## Lipids detected in epicardial fat of wild-type Wuzhishan pigs by negative-ion LC-MS

Epicardial fat lies directly on the heart muscle beneath the visceral pericardium, with no fascia between the two. It was collected from 11-month-old female wild-type Wuzhishan pigs after a 24-hour fast, as controls for pigs lacking apolipoprotein E and the LDL receptor. Lipids were separated on a C30 reversed-phase column and detected in negative-ion mode, which favours fatty acids, lysophospholipids and ceramides.

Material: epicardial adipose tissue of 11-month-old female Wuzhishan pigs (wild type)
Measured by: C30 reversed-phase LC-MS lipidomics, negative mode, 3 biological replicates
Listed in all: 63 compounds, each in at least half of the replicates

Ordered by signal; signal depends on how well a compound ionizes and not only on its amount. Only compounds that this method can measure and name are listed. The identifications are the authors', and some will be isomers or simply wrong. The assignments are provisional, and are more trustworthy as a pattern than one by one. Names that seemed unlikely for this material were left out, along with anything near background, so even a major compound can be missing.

Oleic acid; Arachidonic acid; Stearic acid; LPE 20:4: found in 2 of 3; TG 18:0_18:1_18:1: found in 2 of 3; Docosapentaenoic acid; LPC 18:2; FA 20:2; DG 18:1_18:1; Adrenic acid; Palmitic acid; LPE 18:1: found in 2 of 3; Gondoic acid; Cer 18:1;O2/16:0; MG 18:0; LPC 16:0; Cer 18:1;O2/24:0: found in 2 of 3; TG 18:2_18:2_18:3; DG 18:1_18:2; LPC 18:1: found in 2 of 3; LPC 20:4: found in 2 of 3.
Cer 18:1;O2/18:0; DG 16:1_18:1; CL 18:2_18:2_18:2_18:2: found in 2 of 3; DG 16:0_18:0; MG 16:0; Cer 18:1;O2/22:0: found in 2 of 3; DG 18:0_18:1: found in 2 of 3; PE P-18:1/22:6; Cholesterol sulfate: found in 2 of 3; HexCer 18:1;O2/16:0; Cer 18:1;O2/20:0: found in 2 of 3; Gb3 18:1;O2/16:0; Cer 18:1;O2/23:0: found in 2 of 3; LPE 22:4: found in 2 of 3; LPE 16:0: found in 2 of 3; LPI 20:4: found in 2 of 3; Palmitoleic acid; LPC 20:3: found in 2 of 3; Dihomo-gamma-linolenic acid; DG 18:0_18:0: found in 2 of 3; LPE P-16:0.
PE P-18:0_20:4: found in 2 of 3; PE P-18:0/20:5; Docosahexaenoic acid; PE P-18:0/22:6; Cer 18:0;O2/16:0; LPC 22:5: found in 2 of 3; PE 16:0_22:6; LPE 22:6: found in 2 of 3; PE P-16:0/16:1; PS 18:1_22:6; LPC P-16:0; LPC 16:1: found in 2 of 3; LPE 16:1; LPC O-18:0: found in 2 of 3; FA 24:1; Cer 18:0;O2/22:0: found in 2 of 3; Myristic acid: found in 2 of 3; LPC 22:6: found in 2 of 3; CAR 16:0: found in 2 of 3; CAR 18:1: found in 2 of 3; Palmitoylethanolamide: found in 2 of 3.

Oleic, arachidonic and stearic acids give the strongest signals. Tetralinoleoyl cardiolipin is detected, and it is the characteristic cardiolipin of heart mitochondria. Since this fat is in direct contact with the myocardium, some of that signal may come from adjoining heart muscle.